Polar metabolites in feces of infants with cow's milk allergy at the start of amino acid formula feeding, negative ion mode

Infants with IgE-mediated cow's milk allergy were switched to an amino acid-based formula as an elimination diet. Stool was sampled at the start of the intervention from infants who later outgrew the allergy within a year. Polar and semi-polar metabolites, including amino acids, organic acids, nucleosides and microbial aromatic metabolites, were measured by targeted reverse-phase liquid chromatography–mass spectrometry in negative ion mode.

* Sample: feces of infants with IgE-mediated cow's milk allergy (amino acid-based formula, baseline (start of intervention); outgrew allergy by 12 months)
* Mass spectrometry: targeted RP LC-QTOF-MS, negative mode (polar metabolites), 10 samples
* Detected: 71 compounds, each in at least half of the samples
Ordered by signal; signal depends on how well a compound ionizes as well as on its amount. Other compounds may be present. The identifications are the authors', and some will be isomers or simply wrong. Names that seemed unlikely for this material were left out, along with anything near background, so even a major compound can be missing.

1. Glutamic acid
2. Xanthine
3. Ascorbic acid
4. Malic acid
5. Galactose
6. Phenyllactic acid
7. Pantothenic acid
8. Tryptophan
9. Xylulose
10. N-Acetylneuraminic acid
11. Hydroxyphenyllactic acid
12. Pyroglutamic acid
13. Citric acid; found in 9 of 10
14. Uridine
15. 2-Oxoglutaric acid
16. 3-Methyl-2-oxovaleric acid
17. Indolelactic acid
18. Uric acid
19. Taurine; found in 9 of 10
20. Valine
21. Thymidine
22. p-Cresol sulfate
23. 4-Hydroxyphenylacetic acid
24. Gluconic acid
25. Deoxyinosine
26. Glutamine
27. Orotic acid; found in 9 of 10
28. Pregnenolone sulfate; found in 9 of 10
29. Pseudouridine
30. N-Acetylserine
31. Deoxyuridine
32. Phenylacetylglutamine; found in 9 of 10
33. 2-Aminobutyric acid
34. Phenylpropionylglycine
35. Lysine
36. 7-Methylxanthine
37. Ferulic acid; found in 8 of 10
38. Histidine
39. N-Acetylglutamine
40. 4-Pyridoxic acid
41. Phenylacetic acid; found in 9 of 10
42. Isethionic acid; found in 9 of 10
43. Protocatechuic acid; found in 8 of 10
44. Isobutyrylglycine; found in 9 of 10
45. Desaminotyrosine
46. Pyruvic acid
47. Guanine
48. Argininosuccinic acid
49. 1-Methyluric acid; found in 9 of 10
50. FAD
51. 4-Hydroxycinnamic acid; found in 9 of 10
52. Methionine sulfoxide
53. 4-Hydroxybenzoic acid; found in 9 of 10
54. N-Acetyltryptophan; found in 8 of 10
55. Glycine
56. N-Acetylarginine; found in 9 of 10
57. Hydrocinnamic acid; found in 6 of 10
58. Serine
59. 3-Hydroxybutyric acid
60. Catechol; found in 8 of 10
61. Tartaric acid; found in 8 of 10
62. Syringic acid
63. trans-Aconitic acid; found in 8 of 10
64. Indican; found in 9 of 10
65. Glycolic acid; found in 9 of 10
66. Hippuric acid; found in 9 of 10
67. 2-Hydroxyphenylacetic acid; found in 9 of 10
68. 2,5-Furandicarboxylic acid; found in 8 of 10
69. Carnosine
70. N6-Carboxymethyllysine; found in 6 of 10
71. 3-Hydroxybenzoic acid; found in 9 of 10

Glutamic acid and xanthine lead the list, and several aromatic lactic acids rank high: phenyllactic, hydroxyphenyllactic and indolelactic acid. Gut bacteria, notably bifidobacteria, make these lactic acids from aromatic amino acids. Ascorbic and pantothenic acid also appear.